Title: GDP-mannose

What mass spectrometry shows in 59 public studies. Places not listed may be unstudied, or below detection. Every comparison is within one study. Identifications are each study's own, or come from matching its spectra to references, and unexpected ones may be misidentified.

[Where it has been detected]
• liver (Mus musculus) | 10 studies
• cultured cells (Klebsiella pneumoniae) | 2 studies
• cerebral cortex (Mus musculus) | 2 studies
• leaf (Arabidopsis thaliana) | 1 study
• leaf (Arabidopsis thaliana with Pseudomonas syringae) | 1 study
• MDBK cells (Bos taurus) | 1 study
• cultured cells (Candida albicans) | 1 study
• liver (Capra hircus) | 1 study
• milk (Capra hircus) | 1 study
• cultured cells (Chlorella) | 1 study
• fruit pith (Citrus reticulata) | 1 study
• sperm (Crassostrea gigas) | 1 study
• oocytes (Crassostrea gigas) | 1 study
• mycelium (Cytospora chrysosperma) | 1 study
• head (Drosophila melanogaster) | 1 study
• brain (Eleutheronema tetradactylum) | 1 study
• liver (Eleutheronema tetradactylum) | 1 study
• milk (Equus asinus) | 1 study
• milk (Equus caballus) | 1 study
• mycelium (Glomerella cingulata) | 1 study
• cultured cells (Helicobacter pylori) | 1 study
• colorectal tumor (Homo sapiens) | 1 study
• HCT116 cells (Homo sapiens) | 1 study
• H1792 cells (Homo sapiens) | 1 study
• HK-2 cells (Homo sapiens) | 1 study
• U2OS cells (Homo sapiens) | 1 study
• engineered heart tissue (Homo sapiens) | 1 study
• AGS cells (Homo sapiens) | 1 study
• CD14+ monocytes (Homo sapiens) | 1 study
• A549 cells (Homo sapiens) | 1 study
• A549 cells (Homo sapiens with Alphainfluenzavirus influenzae) | 1 study
• H1975 cells (Homo sapiens) | 1 study
• HEK293T cells (Homo sapiens) | 1 study
• cultured cells (Komagataella phaffii) | 1 study
• anterior insular cortex (Macaca fascicularis) | 1 study
• parietal cortex (Macaca fascicularis) | 1 study
• primary visual cortex (Macaca fascicularis) | 1 study
• cultured cells (Microcystis aeruginosa) | 1 study
• bone marrow-derived macrophages (Mus musculus) | 1 study
• heart left ventricle (Mus musculus) | 1 study
• medial prefrontal cortex (Mus musculus) | 1 study
• tumor-associated macrophages (Mus musculus) | 1 study
• NIH-3T3 cells (Mus musculus) | 1 study
• heart (Mus musculus) | 1 study
• hippocampus (Mus musculus) | 1 study
• cultured cells (Mycobacterium tuberculosis) | 1 study
• milk (Ovis aries) | 1 study
• rhizome (Paris fargesii) | 1 study
• rhizome (Paris forrestii) | 1 study
• rhizome (Paris polyphylla var. yunnanensis) | 1 study
• fruiting body (Pleurotus geesteranus) | 1 study
• liver (Rattus norvegicus) | 1 study
• INS-1 cells (Rattus norvegicus) | 1 study
• liver (Silurus meridionalis) | 1 study
• cultured cells (Trichosporon asahii) | 1 study
• bloodstream form (Trypanosoma brucei) | 1 study
• mycelium (Verticillium dahliae) | 1 study

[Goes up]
• Trichosporon asahii yeast cells cultured in YPD medium | fluconazole-resistant vs fluconazole-sensitive strain, both untreated | 2.4× (n=6)

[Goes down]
• cells of Klebsiella pneumoniae clinical isolate KPC2 vs cells of Klebsiella pneumoniae clinical isolate AJ218 | strain KPC2 vs strain AJ218, both in RPMI 1640 medium | quantified only in AJ218 RPMI (n=6)
• liver of 8-week-old Kunming mice | heat stress (39 °C, 10 h/day, 7 days) vs normal temperature, both with saline gavage | 2.8× (n=3)
• cultured Leishmania mexicana M379 promastigotes | amphotericin B-resistant line D vs parental wild type | 2.3× (n=4)